FA 16:2

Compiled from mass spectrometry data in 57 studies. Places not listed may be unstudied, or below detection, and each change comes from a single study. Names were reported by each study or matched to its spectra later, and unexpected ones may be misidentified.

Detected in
blood plasma (Homo sapiens): 13 studies
blood serum (Homo sapiens): 8 studies
blood serum (Mus musculus): 5 studies
feces (Homo sapiens): 4 studies
liver (Mus musculus): 3 studies
breast milk (Homo sapiens): 2 studies
gastrocnemius muscle (Mus musculus): 2 studies
brain (Mus musculus): 2 studies
taproot (Beta vulgaris): 1 study
feces (Felis catus): 1 study
blood (Homo sapiens): 1 study
saliva (Homo sapiens): 1 study
HCCLM3 cells (Homo sapiens): 1 study
colostrum (Homo sapiens): 1 study
PC-3M cells (Homo sapiens): 1 study
skin (Homo sapiens): 1 study
patient-derived xenograft tumor (Homo sapiens with Mus musculus): 1 study
breast tumor (Homo sapiens): 1 study
meconium (Homo sapiens): 1 study
esophageal squamous cell carcinoma cells (Homo sapiens): 1 study
glioblastoma xenograft (Homo sapiens with Mus musculus): 1 study
pancreas (Homo sapiens): 1 study
ISE6 cells (Ixodes scapularis): 1 study
ISE6 cells (Ixodes scapularis with Anaplasma phagocytophilum): 1 study
ISE6 cells (Ixodes scapularis with Borrelia burgdorferi): 1 study
ISE6 cells (Ixodes scapularis with Rickettsia buchneri): 1 study
tear fluid (Mus musculus): 1 study
cecal contents (Mus musculus): 1 study
lung (Mus musculus): 1 study
blood plasma (Mus musculus): 1 study
epididymal white adipose tissue (Mus musculus): 1 study
skeletal muscle (Mus musculus): 1 study
visceral white adipose tissue (Mus musculus): 1 study
prostate (Mus musculus): 1 study
placenta (Mus musculus): 1 study
fetal serum (Mus musculus): 1 study
quadriceps muscle (Mus musculus): 1 study
striatum (Mus musculus): 1 study
feces (Mus musculus): 1 study
grain (Oryza sativa): 1 study
cecal content (Rattus norvegicus): 1 study
blood serum (Rattus norvegicus): 1 study
leaf (Solanum habrochaites): 1 study
glandular trichome (Solanum habrochaites): 1 study
blood serum (Sus scrofa): 1 study
heart (Sus scrofa): 1 study
supragingival dental plaque (microbial community with Homo sapiens): 1 study

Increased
acute GVHD onset vs no GVHD (day 90), allogeneic stem cell transplant recipients [human EDTA blood plasma from adults in HLA-identical sibling stem cell transplant pairs]: 2.1-fold (n=26)
transplant recipients at acute GVHD onset vs healthy sibling donors [human EDTA blood plasma from adults in HLA-identical sibling stem cell transplant pairs]: 1.7-fold (n=26)
calorie restriction (fasted overnight) vs ad libitum feeding (not fasted) [blood serum of 87-week-old female C57BL/6J mice]: 3.1-fold (n=8)
calorie restriction in two meals (fasted overnight) vs ad libitum feeding (not fasted) [blood serum of 87-week-old female C57BL/6J mice]: 2-fold (n=8)
8 h time-restricted feeding (fasted overnight) vs ad libitum feeding (not fasted) [blood serum of 87-week-old female C57BL/6J mice]: 1.9-fold (n=7)
alimentary small cell lymphoma vs healthy [feces of pet cats]: 4.9-fold (n=11)
KMT9α siRNA knockdown vs control siRNA (72 h) [human PC-3M prostate cancer cells]: 3.1-fold (n=6)
high-fat diet vs control diet, both wild type [dorsolateral prostate lobes of 24-week-old FVB mice]: 1.9-fold (n=6)
acute wound edge day 7 vs unwounded skin [skin biopsies from the lower leg of older human adults]: 2.8-fold (n=13)
acute wound edge day 7 vs day 1 [skin biopsies from the lower leg of older human adults]: 2.6-fold (n=13)

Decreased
ultra-processed diet vs unprocessed diet (2 weeks each, crossover) [fasting blood plasma of adults in an inpatient feeding trial]: 1.6-fold (n=20)
high-fat diet vs standard diet, wild type [blood serum of adult male C57BL/6J mice]: 2.9-fold (n=4)
high-fat diet vs standard diet, NQO1 transgenic [blood serum of adult male C57BL/6J mice]: 2.5-fold (n=5)
end-stage renal disease vs healthy [blood serum of adults]: 2.5-fold (n=68)
postnatal day 56 vs postnatal day 21, vehicle-treated [mid-brain segment including basal ganglia of C57BL/6 mice]: 1.7-fold (n=6)
red rice varieties vs brown rice varieties [mature unmilled grains of Asian rice (Oryza sativa) varieties]: 1.9-fold (n=4)
high-fat diet vs standard diet, NQO1 transgenic [liver of adult male C57BL/6J mice]: 3-fold (n=5)
PDAC tumor vs non-tumor pancreatic tissue [pancreatic tissue from patients with pancreatic ductal adenocarcinoma]: 3.1-fold (n=33)
high-fat diet vs standard diet, wild type [skeletal muscle of adult male C57BL/6J mice]: 2.9-fold (n=5)
high-fat diet vs standard diet, NQO1 transgenic [skeletal muscle of adult male C57BL/6J mice]: 2.5-fold (n=5)